## Lipids of abdominal subcutaneous fat from wild-type Wuzhishan pigs (positive-ion mode)

Abdominal subcutaneous adipose tissue was taken from adult female Wuzhishan miniature pigs after a 24-hour fast. Lipids were extracted with methyl tert-butyl ether and analysed by C30 reversed-phase LC-MS in positive-ion mode. These animals served as wild-type controls in a study of pigs lacking apolipoprotein E and the LDL receptor.

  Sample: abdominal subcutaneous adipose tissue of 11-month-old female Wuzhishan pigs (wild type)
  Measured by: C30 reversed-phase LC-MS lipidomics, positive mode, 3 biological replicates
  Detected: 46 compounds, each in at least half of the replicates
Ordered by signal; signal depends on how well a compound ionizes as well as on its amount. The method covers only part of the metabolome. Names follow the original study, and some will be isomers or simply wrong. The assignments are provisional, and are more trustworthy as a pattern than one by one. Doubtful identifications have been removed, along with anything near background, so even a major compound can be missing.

| Rank | Molecule |
| --- | --- |
| 1 | TG 16:1_18:1_18:1 |
| 2 | TG 18:2_18:2_18:2 |
| 3 | TG 16:0_18:1_18:1 |
| 4 | TG 18:1_18:2_18:2 |
| 5 | TG 18:0_18:2_18:2 |
| 6 | TG 16:1_16:1_18:1 |
| 7 | TG 18:2_18:2_18:3 |
| 8 | TG 16:1_16:1_18:0 |
| 9 | TG 16:0_16:1_16:1 |
| 10 | PC 18:0_18:2 |
| 11 | TG 17:0_18:1_18:1 |
| 12 | TG 18:2_18:2_20:1 |
| 13 | TG 17:1_18:1_18:1 |
| 14 | TG 16:0_16:0_18:1 |
| 15 | TG 17:1_18:1_18:2 |
| 16 | DG 18:1_18:2 |
| 17 | DG 16:0_18:0 |
| 18 | DG 18:2_18:2 |
| 19 | DG 16:0_16:0 |
| 20 | PE P-18:0_20:4 |
| 21 | DG 18:0_18:0 |
| 22 | SM 18:1;O2/18:0 |
| 23 | SM 18:1;O2/20:0 |
| 24 | GlcCer 18:1;O2/22:0 |
| 25 | PI 18:0_20:4 |
| 26 | Cer 18:1;O2/16:0 |
| 27 | Sphinganine |
| 28 | TG 16:0_16:0_17:0 |
| 29 | Cer 18:1;O2/22:0 |
| 30 | LPG 16:0 |
| 31 | Cer 18:1;O2/18:0 |
| 32 | Cer 18:1;O2/23:0 |
| 33 | PE P-18:0/22:4 |
| 34 | PC 14:0_18:2 |
| 35 | LPC 18:1 |
| 36 | Palmitoylethanolamide |
| 37 | LPE 20:4 |
| 38 | LPC 20:4 |
| 39 | CAR 14:0 |
| 40 | LPG 18:0 |
| 41 | CAR 16:1 |
| 42 | LPC 18:3 |
| 43 | LPC 16:1 |
| 44 | CAR 14:1 |
| 45 | CAR 2:0 |
| 46 | 2-Methylbutyrylcarnitine |

Triacylglycerols built from palmitic, palmitoleic, oleic and linoleic acids dominate the list, as expected for the lipid droplets of white adipocytes. Membrane lipids such as phosphatidylcholine, sphingomyelin and ceramides follow far behind. Signal intensity depends on how well each lipid class ionizes, so rankings between classes are only approximate.